## Metabolites detected in distal rosette leaves of mock-treated Arabidopsis thaliana Col-0

These are uninfiltrated younger rosette leaves, harvested from Col-0 plants 48 hours after three lower leaves were infiltrated with 10 mM MgCl2 buffer. They are the control for distal leaves of plants whose lower leaves received bacteria to induce systemic acquired resistance. Extracts were profiled by reverse-phase LC-MS in both ion modes.

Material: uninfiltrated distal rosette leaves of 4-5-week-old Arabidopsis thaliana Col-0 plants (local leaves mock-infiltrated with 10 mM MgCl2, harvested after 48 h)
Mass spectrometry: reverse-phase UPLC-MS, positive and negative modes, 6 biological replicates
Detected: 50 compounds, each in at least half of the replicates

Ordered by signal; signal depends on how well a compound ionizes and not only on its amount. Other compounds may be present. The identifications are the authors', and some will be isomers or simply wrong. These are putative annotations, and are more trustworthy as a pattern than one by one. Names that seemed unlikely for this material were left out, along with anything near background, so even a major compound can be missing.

8-Methylsulfinyloctyl isothiocyanate
Arginine
Glutamic acid
Glutamine
Agmatine
Glycerophosphocholine
Asparagine
Adenosine
Nicotianamine
Citrulline
Sinapic acid
Proline
Aspartic acid
12-OPDA
Leucine
Threonine
Cytidine
Valine
AMP
Phenylalanine
Glucose 6-phosphate
1-O-Sinapoyl-beta-D-glucose
Glycerophosphoglycerol
Allantoic acid
Glutathione disulfide
1,2-Di-O-sinapoyl-beta-D-glucose
2-Aminoadipic acid
Galactosylglycerol
Lysine
Phytosphingosine
Methionine
Pyridoxal
Guanine
Ala-Pro
Pyroglutamic acid
LPC 18:3
Gly-Pro
Ferulic acid
Methionine sulfoxide
Histidine
Pantothenic acid
LPC 16:0
1-(Malonylamino)cyclopropanecarboxylic acid
Indole-3-acetic acid
4-Aminobenzoic acid
Coniferaldehyde glucoside
Scopoletin
DG 18:3_18:3
1-O-Indol-3-ylacetyl-beta-D-glucose
LPC 18:1

The glucosinolate-derived 8-methylsulfinyloctyl isothiocyanate gives the strongest signal. It is followed by the amino acids arginine, glutamic acid and glutamine, and by agmatine, a decarboxylation product of arginine.